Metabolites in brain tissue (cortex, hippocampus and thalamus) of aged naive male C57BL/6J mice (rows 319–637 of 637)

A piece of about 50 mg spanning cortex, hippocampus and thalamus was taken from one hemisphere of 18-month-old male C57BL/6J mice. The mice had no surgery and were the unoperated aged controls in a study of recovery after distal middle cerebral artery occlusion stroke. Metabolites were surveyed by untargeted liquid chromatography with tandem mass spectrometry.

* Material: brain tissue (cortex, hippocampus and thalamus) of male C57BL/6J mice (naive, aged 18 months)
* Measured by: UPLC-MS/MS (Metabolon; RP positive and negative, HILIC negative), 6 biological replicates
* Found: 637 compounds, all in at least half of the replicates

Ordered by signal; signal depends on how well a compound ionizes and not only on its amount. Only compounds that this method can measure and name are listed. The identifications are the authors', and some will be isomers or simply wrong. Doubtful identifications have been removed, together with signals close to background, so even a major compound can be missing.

| compound | found in |
| --- | --- |
| CAR 22:4 (tentative) | 6/6 |
| 2-Oxoarginine (tentative) | 6/6 |
| CDP-ethanolamine | 6/6 |
| CAR 20:2 (tentative) | 6/6 |
| Allantoin | 6/6 |
| CAR 15:0 (tentative) | 6/6 |
| Gluconic acid | 6/6 |
| CAR 18:1;OH | 6/6 |
| Sulfate (tentative) | 6/6 |
| PI 16:0_18:1 (tentative) | 6/6 |
| N-Acetylisoputreanine | 6/6 |
| Nicotinamide riboside | 6/6 |
| SM 39:1;O2 (tentative) | 6/6 |
| N-Palmitoyl serine | 6/6 |
| Carboxyethyl-GABA | 6/6 |
| LPI 18:0 | 6/6 |
| Pro-Gly | 6/6 |
| Glutaric acid | 6/6 |
| Thiamine | 6/6 |
| DG 16:0_18:1 (tentative) | 6/6 |
| Deoxyuridine | 6/6 |
| 3-Hydroxystearic acid | 6/6 |
| Docosahexaenoyl ethanolamide | 6/6 |
| PG 16:0_16:0 | 6/6 |
| MG 14:0 | 6/6 |
| 2-Aminoadipic acid | 6/6 |
| Galactonic acid | 6/6 |
| UDP-N-acetylglucosamine or UDP-N-acetylgalactosamine | 6/6 |
| Homoarginine | 6/6 |
| FA 18:3 | 6/6 |
| 3-Hydroxybutyric acid | 6/6 |
| Galactosylhydroxylysine | 6/6 |
| MG 20:3 | 6/6 |
| Orotidine | 6/6 |
| Glycerophosphoinositol (tentative) | 6/6 |
| GDP | 6/6 |
| 2-Hydroxybutyric acid or 2-Hydroxyisobutyric acid | 6/6 |
| LPS 18:1 | 6/6 |
| UDP-glucose | 6/6 |
| Methylsuccinic acid | 6/6 |
| gamma-Glu-Ser | 6/6 |
| N-Acetyltaurine | 6/6 |
| S-Methylglutathione | 6/6 |
| MG 22:6 (tentative) | 6/6 |
| Methylmalonic acid | 6/6 |
| PE 16:0_16:0 (tentative) | 6/6 |
| LPE 18:0 (tentative) | 6/6 |
| Methyl glucopyranoside | 6/6 |
| LPC 20:4 (tentative) | 6/6 |
| CAR 22:1 (tentative) | 6/6 |
| Deoxyadenosine | 6/6 |
| Hydroxytrimethyllysine (tentative) | 6/6 |
| Pantetheine | 6/6 |
| LPC 18:2 | 6/6 |
| Linoleoyl ethanolamide | 6/6 |
| PC P-16:0/16:1 (tentative) | 6/6 |
| N-Stearoyltaurine | 6/6 |
| Glucose | 6/6 |
| Coenzyme A | 6/6 |
| PI 18:0_18:1 (tentative) | 6/6 |
| S-Adenosylhomocysteine | 6/6 |
| DG 18:1_18:2 | 6/6 |
| Glycerophosphoserine (tentative) | 6/6 |
| gamma-Glu-Thr | 6/6 |
| Dimethylglycine | 6/6 |
| S-Methylcysteine | 6/6 |
| CAR 18:3 (tentative) | 6/6 |
| Galactose 6-phosphate | 6/6 |
| Pi-Methylimidazoleacetic acid | 6/6 |
| Palmitoleoyl ethanolamide (tentative) | 6/6 |
| NMN | 6/6 |
| Fructose | 6/6 |
| S1P | 6/6 |
| Succinylcarnitine | 6/6 |
| Pseudouridine | 6/6 |
| FA 22:2 | 6/6 |
| Succinyladenosine | 6/6 |
| 3-Hydroxyhexadecanoic acid | 6/6 |
| Oleoylcholine | 6/6 |
| SHexCer 18:1;O2/24:1 | 6/6 |
| gamma-Glu-Val | 6/6 |
| Mannonic acid (tentative) | 6/6 |
| Anserine | 6/6 |
| N-Oleoyl taurine | 6/6 |
| Glucose 6-phosphate | 6/6 |
| Palmitoylcholine | 6/6 |
| LPG 16:0 (tentative) | 6/6 |
| Sedoheptulose | 6/6 |
| Guanine | 6/6 |
| N-Arachidonoyl taurine | 6/6 |
| Putrescine | 6/6 |
| 3-Phosphoglyceric acid | 6/6 |
| CDP-choline | 6/6 |
| Leu-Gly | 6/6 |
| SM 33:1;O2 (tentative) | 6/6 |
| Oxalic acid | 6/6 |
| 3-Hydroxyisobutyric acid | 6/6 |
| UDP-galactose | 6/6 |
| NAE 24:1 (tentative) | 6/6 |
| Sedoheptulose 7-phosphate | 6/6 |
| Heme | 6/6 |
| 6-Phosphogluconic acid | 6/6 |
| Lanthionine | 6/6 |
| Deoxycytidine | 6/6 |
| MG 17:1 (tentative) | 6/6 |
| ADP-ribose | 6/6 |
| CAR 22:5 (tentative) | 6/6 |
| CAR 6:0;OH | 6/6 |
| DG 18:0_18:2 (tentative) | 6/6 |
| Retinol | 6/6 |
| SM 39:2;O2 (tentative) | 6/6 |
| SM 38:0;O2 (tentative) | 6/6 |
| Ophthalmic acid | 6/6 |
| gamma-Glu-Leu | 6/6 |
| MG 20:3 (tentative) | 6/6 |
| Cholest-4-en-3-one | 6/6 |
| Ethylmalonic acid | 6/6 |
| 2-Methylcitric acid | 5/6 |
| Thymidine | 6/6 |
| Betonicine | 6/6 |
| 3-Hydroxyadipic acid | 6/6 |
| DG 16:0_18:2 (tentative) | 6/6 |
| 3-Methylcytidine | 6/6 |
| CAR 12:1 | 6/6 |
| 6-Oxopiperidine-2-carboxylic acid | 6/6 |
| Dihydrobiopterin | 6/6 |
| N-Acetylthreonine | 6/6 |
| DG 18:2_20:4 (tentative) | 6/6 |
| 3-Hydroxyisovaleric acid | 6/6 |
| Galactose 1-phosphate | 6/6 |
| gamma-Glu-Met | 6/6 |
| Pyridoxal 5'-phosphate | 5/6 |
| Cer 18:0;O2/18:0 (tentative) | 6/6 |
| Ribitol | 6/6 |
| 3-Methylglutarylcarnitine | 6/6 |
| 12-HHTrE | 6/6 |
| Phytosphingosine | 6/6 |
| 2-Hydroxyeicosanoic acid (tentative) | 6/6 |
| N-Acetyl-beta-alanine | 6/6 |
| CAR 10:0;OH | 6/6 |
| PG 18:0_18:1 | 6/6 |
| Gly-Leu | 6/6 |
| N-Acetylglucosamine or N-Acetylgalactosamine | 6/6 |
| SM 18:2;O2/18:1 (tentative) | 6/6 |
| Maleic acid | 6/6 |
| Uric acid | 6/6 |
| S-(1,2-Dicarboxyethyl)glutathione | 6/6 |
| CAR 8:0;OH | 6/6 |
| LPC 24:0 | 6/6 |
| Desmosterol | 6/6 |
| N-Formylmethionine | 6/6 |
| SM 18:0;O2/22:0 (tentative) | 5/6 |
| Methylguanidine | 6/6 |
| N-Acetylasparagine | 6/6 |
| HexCer 18:0;O2/18:0 (tentative) | 6/6 |
| N-Oleoyl serine | 6/6 |
| SM 18:1;O2/16:0;O (tentative) | 5/6 |
| FAD | 6/6 |
| Imidazolepropionic acid | 6/6 |
| Kynurenine | 6/6 |
| Anandamide | 6/6 |
| N1-Methyl-2-pyridone-5-carboxamide | 6/6 |
| DG 18:2_22:6 (tentative) | 6/6 |
| N-Acetyl-1-methylhistidine (tentative) | 6/6 |
| Leu-Ala | 6/6 |
| Behenoyl ethanolamide (tentative) | 6/6 |
| gamma-Glu-His | 6/6 |
| Dihydrouridine | 6/6 |
| Fructoselysine | 6/6 |
| Indole-3-carboxaldehyde | 6/6 |
| Glycolic acid | 6/6 |
| PRPP | 6/6 |
| CAR 10:0 | 6/6 |
| Homovanillic acid | 6/6 |
| Arabinose | 6/6 |
| Phosphoenolpyruvic acid | 6/6 |
| Oleoyl-CoA | 6/6 |
| CAR 8:0 | 6/6 |
| CMP-N-acetylneuraminic acid | 6/6 |
| LPG 18:0 | 6/6 |
| 2'-O-Methylcytidine | 6/6 |
| Ribose | 5/6 |
| CAR 6:0 | 6/6 |
| Histamine | 6/6 |
| Palmitoyl-CoA | 6/6 |
| Dephospho-CoA | 6/6 |
| UDP-glucuronic acid | 6/6 |
| Phenol sulfate | 6/6 |
| 5-Hydroxyindoleacetic acid | 6/6 |
| S-Lactoylglutathione | 6/6 |
| N-Acetylhistidine | 6/6 |
| Phenyllactic acid | 6/6 |
| 3-Methylhistidine | 6/6 |
| 5-HETE | 6/6 |
| N5-Acetylornithine | 6/6 |
| DG 16:1_18:1 (tentative) | 5/6 |
| gamma-Glu-Lys | 6/6 |
| Leu-Gln (tentative) | 6/6 |
| 1-Methyladenine | 6/6 |
| Tiglylcarnitine | 6/6 |
| N-Acetylputrescine | 6/6 |
| N-Stearoylserine (tentative) | 6/6 |
| Gly-Val | 6/6 |
| 1-Carboxyethylphenylalanine | 6/6 |
| Pantetheine 4'-phosphate | 6/6 |
| Arachidonoyl-CoA | 6/6 |
| 1-Pyrroline-5-carboxylic acid | 3/6 |
| Azelaic acid | 6/6 |
| Cysteinylglycine disulfide (tentative) | 6/6 |
| Prostaglandin F2alpha | 6/6 |
| LacCer 18:1;O2/20:0 (tentative) | 5/6 |
| SM 18:2;O2/23:1 (tentative) | 5/6 |
| Riboflavin | 6/6 |
| Lignoceroyl ethanolamide (tentative) | 4/6 |
| Dihydroxyacetone phosphate | 3/6 |
| N-Acetylglucosamine 6-phosphate | 6/6 |
| 2-Hydroxybehenic acid | 6/6 |
| epsilon-(gamma-Glutamyl)lysine | 6/6 |
| gamma-Glu-Tyr | 5/6 |
| FA 14:2 (tentative) | 6/6 |
| MG 20:2 | 6/6 |
| FA 16:2 | 6/6 |
| 3-Amino-2-piperidone | 6/6 |
| 1-Carboxyethylleucine | 6/6 |
| UDP | 6/6 |
| LPE 18:2 (tentative) | 6/6 |
| Guanidinoethyl sulfonate | 6/6 |
| 2-Phosphoglyceric acid | 6/6 |
| gamma-Glu-Phe | 6/6 |
| Sphinganine 1-phosphate | 6/6 |
| 1-Carboxyethylvaline | 6/6 |
| 2-Hydroxydecanoic acid | 6/6 |
| Xanthosine 5'-monophosphate | 6/6 |
| Adenosine 3',5'-diphosphate | 6/6 |
| Phosphocreatine | 6/6 |
| CAR 6:0;DC | 6/6 |
| cAMP | 6/6 |
| N-Acetylphenylalanine | 6/6 |
| Acetyl-CoA | 6/6 |
| N2,N2-Dimethylguanosine | 6/6 |
| 3-Methylglutaconic acid | 6/6 |
| GDP-fucose | 6/6 |
| N-Acetylglucosamine 1-phosphate | 6/6 |
| Cerebronic acid (tentative) | 6/6 |
| Indolelactic acid | 6/6 |
| 3-Ureidopropionic acid | 6/6 |
| Cholesterol sulfate | 6/6 |
| NADH | 6/6 |
| 1-Methyladenosine | 6/6 |
| FMN | 6/6 |
| 3-Hydroxyhexanoic acid | 6/6 |
| Phe-Gly | 6/6 |
| AICAR | 5/6 |
| Formiminoglutamic acid | 6/6 |
| Erythritol | 6/6 |
| 13-HODE or 9-HODE | 4/6 |
| 3-Methoxytyrosine | 6/6 |
| CAR 22:0 (tentative) | 4/6 |
| N-Acetylmethionine sulfoxide | 4/6 |
| O-Sulfotyrosine | 6/6 |
| CAR 10:1 | 6/6 |
| SM 32:2;O2 (tentative) | 6/6 |
| CAR 9:0 | 6/6 |
| Isocitric lactone | 6/6 |
| Xanthosine | 6/6 |
| N2-Acetyllysine | 6/6 |
| Heptadecanoyl ethanolamide (tentative) | 6/6 |
| 5-Hydroxylysine | 5/6 |
| Sebacic acid | 6/6 |
| Adenosine 2'-phosphate | 6/6 |
| N6-Acetyllysine | 6/6 |
| Phe-Ala | 5/6 |
| Homocitrulline | 6/6 |
| Dimethylmalonic acid | 6/6 |
| 3-Hydroxydecanoic acid | 5/6 |
| N-Glycolylneuraminic acid | 6/6 |
| CDP | 5/6 |
| 1-Carboxyethyltyrosine | 6/6 |
| dCMP | 5/6 |
| Biliverdin | 6/6 |
| Docosahexaenoylcholine | 4/6 |
| Arachidonoylcholine | 5/6 |
| Mannose 6-phosphate | 6/6 |
| Bilirubin | 5/6 |
| Ile-Gly | 6/6 |
| N-Acetyltyrosine | 6/6 |
| Cysteinesulfinic acid | 4/6 |
| Tyr-Gly | 6/6 |
| Prostaglandin E2 | 6/6 |
| N-Acetylleucine | 6/6 |
| 7-Methylguanine | 6/6 |
| DG 14:0_18:1 or DG 16:0_16:1 (tentative) | 4/6 |
| Methionine sulfone | 3/6 |
| 3'-AMP | 5/6 |
| Phenylacetylglycine | 5/6 |
| Corticosterone | 6/6 |
| N-Palmitoleoyltaurine (tentative) | 6/6 |
| 3'-Dephospho-acetyl-CoA | 6/6 |
| N-Myristoyltaurine (tentative) | 5/6 |
| 4-Pyridoxic acid | 6/6 |
| CAR 24:1 (tentative) | 3/6 |
| 1-Methylinosine | 4/6 |
| 7-Hydroxycholesterol | 4/6 |
| 2-Aminooctanoic acid | 6/6 |
| Maltose | 3/6 |
| N-Acetyl-S-(3-hydroxypropyl)cysteine | 6/6 |
| gamma-Glu-Ile (tentative) | 3/6 |
| Indole-3-acetic acid | 6/6 |
| Indoxyl sulfate | 6/6 |
| SM 18:0;O2/14:0 (tentative) | 3/6 |
| 1-Carboxyethylisoleucine | 6/6 |
| Maltotriose | 5/6 |
| N6-Carbamoylthreonyladenosine | 6/6 |
| Deoxyinosine | 6/6 |
| 3-(3-Amino-3-carboxypropyl)uridine (tentative) | 5/6 |
| 5-Methyltetrahydrofolic acid | 5/6 |
| Catechol sulfate | 4/6 |
| Biopterin | 4/6 |
| 5-Methyluridine | 4/6 |